# Intracellular metabolites of Saccharomyces cerevisiae at growth rates of 0.2/h and 0.1/h under nitrogen limitation

Yeast strain FY1679 was grown in ammonium-limited chemostats at dilution rates of 0.2 and 0.1 per hour, which set the growth rate, with all other nutrients in excess. Comparing steady states at the two rates shows how metabolism adjusts when cells are allowed to grow twice as fast under the same limitation. Intracellular metabolites were profiled by gas chromatography-mass spectrometry.

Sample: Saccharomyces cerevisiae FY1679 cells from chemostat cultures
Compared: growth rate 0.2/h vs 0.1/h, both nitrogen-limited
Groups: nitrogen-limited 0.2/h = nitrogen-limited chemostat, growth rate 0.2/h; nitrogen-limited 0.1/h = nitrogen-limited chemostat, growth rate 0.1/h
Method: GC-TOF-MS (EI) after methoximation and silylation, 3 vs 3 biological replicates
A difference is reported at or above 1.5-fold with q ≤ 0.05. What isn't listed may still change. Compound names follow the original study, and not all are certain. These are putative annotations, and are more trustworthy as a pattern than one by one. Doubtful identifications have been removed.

Of 17 compounds tested, 4 were higher and 3 lower in “nitrogen-limited 0.2/h” than in “nitrogen-limited 0.1/h”.

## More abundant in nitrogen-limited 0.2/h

| Name | Fold change |
| --- | --- |
| myo-Inositol | 3.2× |
| Lysine | 2.4× |
| AMP | 2× |
| Malic acid | 1.8× |

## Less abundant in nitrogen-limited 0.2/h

| Molecule | Fold change |
| --- | --- |
| Trehalose | 3.3× |
| N-Acetylglutamic acid | 2.3× |
| Glyceric acid | 2× |

Faster-growing cells contain less trehalose, consistent with reduced storage carbohydrate as growth accelerates, and more myo-inositol, lysine and AMP. N-acetylglutamic acid, an intermediate of arginine biosynthesis, is lower at the faster rate.